Metabolites in rumen fluid of lactating Holstein dairy cows (LC-MS, negative ion mode)

Rumen fluid was drawn by oral stomach tube before morning feeding from Holstein cows at peak, early mid- and later mid-lactation, on a standardized diet of concentrate and forage. The rumen is a fermentation chamber in which bacteria, archaea, protozoa and phages break down feed. Its fluid therefore holds a mix of feed residues, microbial products and host-derived compounds. Metabolites were extracted with acetonitrile–methanol and profiled by reversed-phase liquid chromatography–mass spectrometry in negative ion mode.

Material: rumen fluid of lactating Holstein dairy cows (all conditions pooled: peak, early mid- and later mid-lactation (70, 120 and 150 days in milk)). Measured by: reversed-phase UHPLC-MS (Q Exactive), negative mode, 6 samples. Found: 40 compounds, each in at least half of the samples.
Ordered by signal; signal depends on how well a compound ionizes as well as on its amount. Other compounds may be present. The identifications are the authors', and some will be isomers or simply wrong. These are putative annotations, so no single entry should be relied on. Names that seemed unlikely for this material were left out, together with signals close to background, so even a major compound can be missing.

LPE 16:0; 3-(3-Hydroxyphenyl)propanoic acid; Deoxyinosine; Inosine; 4-Pyridoxic acid; LPE 18:2; Glutaric acid; LPC 16:0; Deoxyguanosine; Phenylalanine; Xanthosine; Adenine; Hydroxyphenyllactic acid; N-Acetylvaline; dTMP; N-Acetylleucine; N-Acetylmethionine.
N-Acetylglutamic acid; Glutamic acid; Tyrosine; N2-Acetylornithine; UMP; Deoxycholic acid; LPC 18:1; N-Acetylphenylalanine; N-Acetylalanine; Riboflavin; LPC 18:2; Indolelactic acid; LPC 18:0; Uric acid; 3,4-Dihydroxyphenylacetic acid; LPE 18:1; GMP.
Enterodiol; Xanthurenic acid; dAMP; Pyridoxal; Pyridoxine; Ferulic acid.

Lysophosphatidylethanolamines and lysophosphatidylcholines, and purine nucleosides such as deoxyinosine and inosine, appear near the top, with a series of N-acetylated amino acids further down. Phenolic acids like 3-(3-hydroxyphenyl)propanoic acid and hydroxyphenyllactic acid are products of microbial aromatic metabolism. Plant-derived compounds such as ferulic acid and the lignan metabolite enterodiol point to the forage in the diet.